**Free fatty acids named in mouse kidney by negative-mode lipidomics**

Kidneys were taken from C57BL/6J-background mice, both wild-type and lacking TREM2, fed a normal diet or made diabetic with a high-fat diet plus streptozotocin, a drug that destroys insulin-producing beta cells. TREM2 is a receptor on macrophages and other myeloid cells that senses lipids. Lipids were extracted with methyl tert-butyl ether and methanol and profiled by reversed-phase liquid chromatography with high-resolution mass spectrometry in negative ion mode. The list gives the compounds named across all samples together, without amounts.

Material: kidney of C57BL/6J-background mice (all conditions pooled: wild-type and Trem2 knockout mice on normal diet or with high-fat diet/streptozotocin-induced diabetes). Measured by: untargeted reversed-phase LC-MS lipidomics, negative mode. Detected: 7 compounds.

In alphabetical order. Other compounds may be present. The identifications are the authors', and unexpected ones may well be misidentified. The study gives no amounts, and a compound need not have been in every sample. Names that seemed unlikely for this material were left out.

Arachidic acid
Behenic acid
Lauric acid
Lignoceric acid
Myristic acid
Palmitic acid
Stearic acid

Every name is a straight-chain saturated fatty acid, from lauric (C12) to lignoceric (C24). The very-long chains, arachidic, behenic and lignoceric, are typical building blocks of sphingolipids such as ceramides. Palmitic and stearic acids are also common background signals from plastics and solvents, so their detection alone does not prove they came from the tissue.